## Ophthalmic acid

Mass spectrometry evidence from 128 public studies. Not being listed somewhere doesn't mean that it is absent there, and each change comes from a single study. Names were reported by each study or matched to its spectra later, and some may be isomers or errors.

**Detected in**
* liver (Mus musculus): 21 studies
* blood serum (Mus musculus): 10 studies
* blood (Homo sapiens): 8 studies
* blood plasma (Mus musculus): 4 studies
* red blood cells (Homo sapiens): 3 studies
* feces (Mus musculus): 3 studies
* brain (Mus musculus): 3 studies
* cultured cells (Schizosaccharomyces pombe): 3 studies
* liver (Homo sapiens): 2 studies
* blood plasma (Homo sapiens): 2 studies
* lung (Mus musculus): 2 studies
* gastrocnemius muscle (Mus musculus): 2 studies
* cerebral cortex (Mus musculus): 2 studies
* quadriceps muscle (Mus musculus): 2 studies
* longissimus dorsi muscle (Ovis aries): 2 studies
* blood serum (Rattus norvegicus): 2 studies
* biceps femoris muscle (Sus scrofa): 2 studies
* seed (Amaranthus hypochondriacus): 1 study
* liver (Bos grunniens): 1 study
* MDBK cells (Bos taurus): 1 study
* hindgut (Cyprinus carpio): 1 study
* hindgut (Cyprinus carpio with Aeromonas hydrophila): 1 study
* blood plasma (Equus caballus): 1 study
* breast muscle (Gallus gallus): 1 study
* subcutaneous adipose tissue (Gallus gallus domesticus): 1 study
* T47D cells (Homo sapiens): 1 study
* brain organoids (Homo sapiens): 1 study
* HCT116 cells (Homo sapiens): 1 study
* H1792 cells (Homo sapiens): 1 study
* colostrum (Homo sapiens): 1 study
* HK-2 cells (Homo sapiens): 1 study
* dried blood spot (Homo sapiens): 1 study
* AGS cells (Homo sapiens): 1 study
* CD14+ monocytes (Homo sapiens): 1 study
* A549 cells (Homo sapiens): 1 study
* A549 cells (Homo sapiens with Alphainfluenzavirus influenzae): 1 study
* glioma cells (Homo sapiens): 1 study
* pluripotent stem cells (Homo sapiens): 1 study
* definitive endoderm (Homo sapiens): 1 study
* breast (Homo sapiens): 1 study
* bronchial epithelial lining fluid (Homo sapiens): 1 study
* B cells (Homo sapiens with Human gammaherpesvirus 4): 1 study
* ciPTEC cells (Homo sapiens): 1 study
* skin (Homo sapiens): 1 study
* HEK293T cells (Homo sapiens): 1 study
* patient-derived xenograft tumor (Homo sapiens with Mus musculus): 1 study
* breast tumor (Homo sapiens): 1 study
* leukocytes (Homo sapiens): 1 study
* THP-1 cells (Homo sapiens): 1 study
* MCF-7 cells (Homo sapiens): 1 study
* ciPTEC-14.4 cells (Homo sapiens): 1 study
* cerebrospinal fluid (Homo sapiens): 1 study
* H9 embryonic stem cells (Homo sapiens): 1 study
* urine (Homo sapiens): 1 study
* pancreas (Homo sapiens): 1 study
* Panc 10.05 cells (Homo sapiens): 1 study
* ISE6 cells (Ixodes scapularis): 1 study
* ISE6 cells (Ixodes scapularis with Anaplasma phagocytophilum): 1 study
* ISE6 cells (Ixodes scapularis with Borrelia burgdorferi): 1 study
* ISE6 cells (Ixodes scapularis with Rickettsia buchneri): 1 study
* anterior insular cortex (Macaca fascicularis): 1 study
* parietal cortex (Macaca fascicularis): 1 study
* primary visual cortex (Macaca fascicularis): 1 study
* colon (Macaca fascicularis): 1 study
* blood (Mus musculus): 1 study
* B16 cells (Mus musculus): 1 study
* C2C12 cells (Mus musculus): 1 study
* tumor-associated macrophages (Mus musculus): 1 study
* oral squamous cell carcinoma (Mus musculus): 1 study
* MPC-5 cells (Mus musculus): 1 study
* hippocampus (Mus musculus): 1 study
* 4T1 tumor (Mus musculus): 1 study
* MSIE cells (Mus musculus): 1 study
* MC3T3-E1 cells (Mus musculus): 1 study
* intestine (Mus musculus): 1 study
* colon (Mus musculus): 1 study
* kidney (Mus musculus): 1 study
* NIH-3T3 cells (Mus musculus): 1 study
* small intestinal content (Mus musculus): 1 study
* lens (Mus musculus): 1 study
* lens fiber cells (Mus musculus): 1 study
* epididymal white adipose tissue (Mus musculus): 1 study
* skeletal muscle (Mus musculus): 1 study
* visceral white adipose tissue (Mus musculus): 1 study
* bone marrow-derived macrophages (Mus musculus): 1 study
* embryonic stem cells (Mus musculus): 1 study
* prostate (Mus musculus): 1 study
* placenta (Mus musculus): 1 study
* fetal serum (Mus musculus): 1 study
* embryonic fibroblasts (Mus musculus): 1 study
* RAW264.7 cells (Mus musculus): 1 study
* striatum (Mus musculus): 1 study
* heart (Mus musculus): 1 study
* esophagus (Rattus norvegicus): 1 study
* cultured cells (Saccharomyces cerevisiae): 1 study
* cultured cells (Sulfitobacter sp.): 1 study
* blood serum (Sus scrofa): 1 study
* longissimus dorsi muscle (Sus scrofa): 1 study
* heart (Sus scrofa): 1 study
* feces (Taeniopygia guttata): 1 study

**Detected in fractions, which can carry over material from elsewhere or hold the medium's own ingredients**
* red blood cells, erythrocytes (Homo sapiens): 1 study

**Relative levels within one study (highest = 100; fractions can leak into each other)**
* Homo sapiens: red blood cells 100, blood 12, blood plasma 1
* Homo sapiens: red blood cells 100, blood 55, blood plasma 1

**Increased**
* whole blood of healthy young human volunteers; 58 h vs 10 h fasting: 2.4x (n=4)
* serum of Sprague-Dawley rats; high-fat diet vs normal chow diet: 2.1x (n=6)
* serum of Sprague-Dawley rats; oxymatrine 160 mg/kg (8 weeks) vs untreated, both on high-fat diet: 2.1x (n=6)
* definitive endoderm cells differentiated from human pluripotent stem cells vs human pluripotent stem cells; definitive endoderm vs pluripotent stem cells, wild type: 3.3x (n=8)
* immortalized mouse embryonic fibroblasts (Pkm2 floxed, Cre-ER); Pkm2 knockout (4-hydroxytamoxifen-induced Cre-ER) vs wild type: 1.7x (n=4)
* hearts of 15-week-old male FVB mice; ERRα knockout vs wild type: 1.5x (n=8)
* hearts of 15-week-old male FVB mice; ErbB2 knock-in plus ERRα knockout vs wild type: 1.9x (n=8)
* liver of male C57BL/6J mice; carbon tetrachloride-induced acute liver injury vs olive oil control: 3.7x (n=7)
* lung of female ApoE-/- mice; smoking cessation after 3 months vs continued cigarette smoke, 6 months: 1.8x (n=9)
* immortalized mouse small intestinal epithelial (MSIE) cells; 2 mM butyrate (2 days) vs untreated: 5.1x (n=4)
* red blood cells separated from blood of healthy young human volunteers; 58 h vs 10 h fasting: 2.5x (n=4)

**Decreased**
* human A549 lung adenocarcinoma cells; influenza A H1N1 (WSN) infection vs mock: 4.9x (n=6)
* mouse B16 melanoma cells; DFMO vs untreated: 4.9x (n=7)
* human ciPTEC-14.4 conditionally immortalized proximal tubule epithelial cells; serum-free medium (24 h) vs serum-containing medium: 82x (n=6)
* wild-type Schizosaccharomyces pombe 972 h- cells grown in EMM2 medium; 30 min nitrogen starvation vs before starvation: 1.9x (n=3)
* wild-type Schizosaccharomyces pombe 972 h- cells grown in EMM2 medium; 60 min nitrogen starvation vs before starvation: 7.9x (n=3)
* feces of gnotobiotic C57BL/6J mice; bacteria plus yeasts vs yeasts alone, at 4 weeks: 3.9x (n=3)
* lenses of wild-type C57BL/6J mice; postnatal day 3 vs embryonic day 18: 2.8x (n=4)
* liver of male C57BL/6J mice; Malus hupehensis leaf extract (1.68 g/kg, 10 days) vs saline, both with carbon tetrachloride-induced liver injury: 5.3x (n=7)
* dorsolateral prostate lobes of 24-week-old FVB mice; Hi-MYC vs wild type, both on control diet: quantified only in WT control diet (n=6)
* dorsolateral prostate lobes of 24-week-old FVB mice; Hi-MYC vs wild type, both on high-fat diet: quantified only in WT high-fat diet (n=6)
* skin biopsies from the lower leg of older human adults; acute wound edge day 7 vs unwounded skin: 1.6x (n=13)
* skin biopsies from the lower leg of older human adults; acute wound edge day 7 vs day 1: 2.2x (n=13)

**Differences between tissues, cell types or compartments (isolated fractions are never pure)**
* Homo sapiens; plasma vs whole blood: 75x lower (n=4)
* Mus musculus; liver vs dorsal skin, both after ethanol alone: 8.5x higher (n=3)
* Homo sapiens; red blood cells vs plasma, after 10 h fasting: 200x higher (n=4)
* Homo sapiens; red blood cells vs plasma: 200x higher (n=3)
* Homo sapiens; red blood cell fraction vs plasma: 180x higher (n=4)